Cer 36:2;O2

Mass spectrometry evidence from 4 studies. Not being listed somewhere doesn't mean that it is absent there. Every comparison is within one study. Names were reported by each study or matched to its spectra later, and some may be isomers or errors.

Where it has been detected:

- esophageal squamous cell carcinoma cells (Homo sapiens)	1 study
- blood serum (Homo sapiens)	1 study
- cecal contents (Mus musculus)	1 study
- heart (Mus musculus)	1 study